TG 17:0_36:4

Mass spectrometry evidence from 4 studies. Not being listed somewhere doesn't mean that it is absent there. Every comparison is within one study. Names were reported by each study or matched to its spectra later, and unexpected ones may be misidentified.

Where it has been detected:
- blood serum (Homo sapiens) [1 study]
- blood plasma (Homo sapiens) [1 study]
- breast cancer cell lines (Homo sapiens) [1 study]
- EO771 cells (Mus musculus) [1 study]

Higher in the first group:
- EDTA blood plasma of adults; 6 months after COVID-19 hospitalization vs healthy controls: 1.6-fold (n=28)